# Desaminotyrosine

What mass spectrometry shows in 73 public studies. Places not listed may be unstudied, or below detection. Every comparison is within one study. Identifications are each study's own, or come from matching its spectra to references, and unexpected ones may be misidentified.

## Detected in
  feces (Mus musculus)	16 studies
  blood serum (Mus musculus)	12 studies
  feces (Homo sapiens)	9 studies
  cecal contents (Mus musculus)	5 studies
  blood plasma (Homo sapiens)	4 studies
  blood serum (Rattus norvegicus)	3 studies
  blood plasma (Bos taurus)	2 studies
  cecal contents (Gallus gallus)	2 studies
  blood plasma (Mus musculus)	2 studies
  blood serum (Ovis aries)	2 studies
  cecal content (Rattus norvegicus)	2 studies
  rumen fluid (Bos taurus)	1 study
  feces (Felis catus)	1 study
  urine (Homo sapiens)	1 study
  blood serum (Homo sapiens)	1 study
  feces (Mus musculus with Rhizopus microsporus)	1 study
  intestinal contents (Mus musculus)	1 study
  fetal serum (Mus musculus)	1 study
  urine (Mus musculus)	1 study
  colon contents (Mus musculus)	1 study
  grain (Oryza sativa)	1 study
  colonic contents (Ovis aries)	1 study
  intestinal contents (Rattus norvegicus)	1 study
  feces (Rattus norvegicus)	1 study
  grassland soil (microbial community)	1 study
  hindgut (microbial community with Apis mellifera)	1 study
  supragingival dental plaque (microbial community with Homo sapiens)	1 study
  hindgut (microbial community with Bombus terrestris)	1 study

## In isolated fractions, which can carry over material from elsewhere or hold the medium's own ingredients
  duodenum, mucus (Camelus bactrianus)	1 study
  jejunum, mucus (Camelus bactrianus)	1 study
  ileum, mucus (Camelus bactrianus)	1 study
  cultured cells, culture medium (Limosilactobacillus fermentum)	1 study

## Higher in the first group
  oxymatrine 160 mg/kg (8 weeks) vs untreated, both on high-fat diet — serum of Sprague-Dawley rats — 2.9x (n=6)
  Charles River (hyperparasitemia-susceptible) vs Jackson (resistant) vendor mice — blood serum of 7-week-old female C57BL/6 mice — 2.2x (n=6)
  6400 µmol/L uric acid (48 h) vs plain MRS medium — conditioned MRS culture medium of Limosilactobacillus fermentum strain M5e grown anaerobically — 1.5x (n=3)
  sodium butyrate vs saline for 2 weeks, both after hypoxic-ischemic brain damage — colonic and rectal feces of neonatal Wistar rats — 1.9x (n=6)
  black rice varieties vs brown rice varieties — mature unmilled grains of Asian rice (Oryza sativa) varieties — 5.2x (n=4)
  red rice varieties vs brown rice varieties — mature unmilled grains of Asian rice (Oryza sativa) varieties — 1.8x (n=4)
  black rice varieties vs red rice varieties — mature unmilled grains of Asian rice (Oryza sativa) varieties — 2.3x (n=24)
  colonized with full BeeCom vs microbiota-deprived — hindguts of gnotobiotic Apis mellifera carnica worker bees — 13x (n=10)

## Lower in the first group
  antibiotic cocktail (3 days) vs untreated — faeces of 8-week-old male C57BL/6 mice — 3.2x (n=38)
  BeeCom lacking Lactobacillus vs full BeeCom — hindguts of gnotobiotic Apis mellifera carnica worker bees — 11x (n=8)